**Lipid mediators in mouse bronchoalveolar lavage fluid 9 days after influenza A (PR8) infection versus mock**

C57BL/6 mice were infected with influenza A/Puerto Rico/8/34 (PR8), a mouse-adapted strain causing pneumonia, and their airways were lavaged 9 days later; mock-infected mice received PBS and were lavaged at day 19. Lipid mediators derived from arachidonic, linoleic, eicosapentaenoic and docosahexaenoic acids were quantified by targeted LC-MS/MS. Day 9 falls near the height of lung inflammation and T-cell influx in this model.

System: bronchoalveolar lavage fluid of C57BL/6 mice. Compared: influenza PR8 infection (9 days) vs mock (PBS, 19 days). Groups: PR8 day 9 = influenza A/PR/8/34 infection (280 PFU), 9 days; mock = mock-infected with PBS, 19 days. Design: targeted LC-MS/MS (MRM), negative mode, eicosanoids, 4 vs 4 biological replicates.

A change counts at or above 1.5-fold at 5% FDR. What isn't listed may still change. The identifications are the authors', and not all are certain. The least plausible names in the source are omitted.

Of 69 compounds compared, 58 were higher and 1 lower in “PR8 day 9” than in “mock”.

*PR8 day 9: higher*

| Metabolite | Fold |
| --- | --- |
| LXA4 | 210x |
| 9,10-EpOME | 86x |
| tetranor-12R-HETE | 67x |
| Prostaglandin J2 | 61x |
| 12,13-EpOME | 38x |
| 20-HDoHE | 34x |
| 5,6-EET | 30x |
| 19(20)-EpDPE | 27x |
| 8-HDoHE | 25x |
| 13-OxoODE | 20x |
| 5,15-DiHETE | 20x |
| 7-HDoHE | 20x |
| 19,20-DiHDPA | 20x |
| 15-HETE | 19x |
| 11,12-DiHETrE | 19x |
| 13-HODE | 19x |
| 9-HETE | 18x |
| 16(17)-EpDPE | 17x |
| 9-HODE | 16x |
| 8,9-EET | 16x |
| 13-HDoHE | 15x |
| 8,9-DiHETrE | 15x |
| 16-HDoHE | 14x |
| 14,15-DiHETrE | 14x |
| 11-HETE | 13x |
| 17-HDoHE | 13x |
| 18-HEPE | 12x |
| 9,10-DiHOME | 12x |
| 10-HDoHE | 12x |
| 14-HDoHE | 11x |
| 13-HOTrE | 10x |
| 11-trans-LTE4 | 10x |
| 13,14-Dihydro-15-keto-PGE2 | 9.4x |
| PGD2 | 9.4x |
| 15-HETrE | 9.2x |
| 4-HDoHE | 9.1x |
| 6,15-Diketo-13,14-dihydro-PGF1a | 9.1x |
| 8-HETE | 8.7x |
| Prostaglandin E2 | 8x |
| 5-oxoETE | 7.9x |
| 12,13-DiHOME | 7.7x |
| 15-HEPE | 7.4x |
| 11-HDoHE | 7.2x |
| 5-HETE | 6.7x |
| 12-HEPE | 6.4x |
| 12-HETE | 6.4x |
| LTE4 | 6.4x |
| 5-HETrE | 5.5x |
| 15-OxoEDE | 5.5x |
| 15-Keto-prostaglandin E2 | 4.8x |
| 5,6-DHET | 4.7x |
| 12-epi-LTB4 | 4.4x |
| 9-HOTrE | 4x |
| HXB3 | 3.2x |
| Arachidonic acid | 3.2x |
| 6-trans-12-epi-Leukotriene B4 | 2.9x |
| 13,14-Dihydro-15-keto-PGD2 | 2.5x |
| Prostaglandin A2 | 2.2x |

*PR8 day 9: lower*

| Molecule | Fold |
| --- | --- |
| 19-HETE | 3.3x |

LXA4 shows the largest rise, followed by 9,10-EpOME, tetranor-12R-HETE and prostaglandin J2. Products of cyclooxygenase, lipoxygenase and cytochrome P450 pathways all increase together, consistent with broad inflammatory cell recruitment. The controls were sampled later than the infected mice.